Cer 18:1;O2/16:0;OH

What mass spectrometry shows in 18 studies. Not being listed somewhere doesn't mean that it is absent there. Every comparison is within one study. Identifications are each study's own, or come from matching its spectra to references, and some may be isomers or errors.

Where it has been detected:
- feces (Homo sapiens) | 4 studies
- feces (Felis catus) | 1 study
- colostrum (Homo sapiens) | 1 study
- PC-3M cells (Homo sapiens) | 1 study
- skin (Homo sapiens) | 1 study
- patient-derived xenograft tumor (Homo sapiens with Mus musculus) | 1 study
- meconium (Homo sapiens) | 1 study
- MCF-7 cells (Homo sapiens) | 1 study
- MDA-MB-231 cells (Homo sapiens) | 1 study
- MSIE cells (Mus musculus) | 1 study
- cecal contents (Mus musculus) | 1 study
- gastrocnemius muscle (Mus musculus) | 1 study
- prostate (Mus musculus) | 1 study
- placenta (Mus musculus) | 1 study
- embryonic fibroblasts (Mus musculus) | 1 study
- liver (Mus musculus) | 1 study
- feces (Mus musculus) | 1 study
- cecal content (Rattus norvegicus) | 1 study

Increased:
- dorsolateral prostate lobes of 24-week-old FVB mice | Hi-MYC vs wild type, both on control diet | 4.1x (n=6)
- dorsolateral prostate lobes of 24-week-old FVB mice | Hi-MYC vs wild type, both on high-fat diet | 4.9x (n=6)

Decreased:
- immortalized mouse embryonic fibroblasts (Pkm2 floxed, Cre-ER) | Pkm2 knockout (4-hydroxytamoxifen-induced Cre-ER) vs wild type | 1.6x (n=4)
- feces of female C57BL/6J mice | antibiotic treatment vs untreated | 24x (n=8)
- liver of C57BL/6 mice | postnatal day 56 vs postnatal day 21, vehicle-treated | 1.8x (n=6)